Metabolites and lipids in cultured human podocytes exposed to healthy-donor IgG (positive-ion LC-MS)

Cultured human podocytes, the glomerular epithelial cells whose foot processes support kidney filtration, were exposed for 24 hours to IgG from healthy donors. This served as the control condition in a study of podocyte responses to immune complexes from people with systemic lupus erythematosus. Cell extracts were analysed by untargeted reversed-phase liquid chromatography–mass spectrometry in positive ion mode.

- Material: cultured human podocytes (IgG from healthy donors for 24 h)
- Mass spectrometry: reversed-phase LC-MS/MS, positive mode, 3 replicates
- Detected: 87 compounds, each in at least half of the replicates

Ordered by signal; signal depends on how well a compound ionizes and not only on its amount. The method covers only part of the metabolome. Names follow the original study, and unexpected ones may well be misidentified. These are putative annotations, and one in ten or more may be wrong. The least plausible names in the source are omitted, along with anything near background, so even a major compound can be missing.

rank,compound
1,CAR 18:1
2,CAR 18:0
3,LPC 16:0
4,SM 18:1;O2/16:0
5,LPC 20:4
6,CAR 16:1
7,AMP
8,Sphinganine
9,LPC 18:1
10,CAR 14:0
11,CAR 5:0
12,LPC 22:6
13,LPC 15:0
14,Phenylalanine
15,LPE 18:1
16,Guanine
17,LPC 22:5
18,Leucine
19,MG 16:0
20,LPC 20:3
21,LPE 16:0
22,LPE 16:1
23,LPC 20:5
24,Nicotinic acid
25,LPC 14:0
26,Adenosine
27,Cholesterol
28,5'-Methylthioadenosine
29,CAR 4:0
30,CAR 2:0
31,GMP
32,ADP
33,Choline
34,Carnitine
35,LPE 18:2
36,Pantothenic acid
37,SM 18:1;O2/18:1
38,Hypoxanthine
39,Thiamine
40,UMP
41,Pyroglutamic acid
42,Valine
43,Creatine
44,Proline
45,Nicotinamide
46,Palmitic acid
47,Guanosine
48,CAR 12:0
49,Arginine
50,Spermidine
51,Citric acid
52,Docosahexaenoic acid
53,Phosphocholine
54,NAD+
55,Ile-Asp
56,Phe-Gly
57,Uracil
58,Uridine
59,FAD
60,CAR 3:0
61,Dimethylarginine
62,Inosine
63,GDP
64,NADP+
65,CMP
66,Methionine
67,UDP
68,UDP-N-acetylglucosamine
69,Leu-Asn
70,7-Methylguanosine
71,PC 18:0_22:6
72,Leu-Ser
73,Asn-Trp
74,Pro-Ile
75,Pyridoxal 5'-phosphate
76,N-Acetylmethionine
77,Leu-Val
78,S-Adenosylhomocysteine
79,N-Acetylglutamic acid
80,NMN
81,Ala-Tyr
82,PE 16:0_22:6
83,Kynurenine
84,PE 18:0_22:6
85,PC 16:0_22:6
86,PC 16:0_18:1
87,PC 18:0_20:4

Long-chain acylcarnitines (CAR 18:1, CAR 18:0 and CAR 16:1) give the strongest signals, alongside many lysophosphatidylcholines and a sphingomyelin. Acylcarnitines carry fatty acids into mitochondria for beta-oxidation. These compounds ionise readily in positive mode, so their high rank partly reflects detection efficiency rather than amount alone.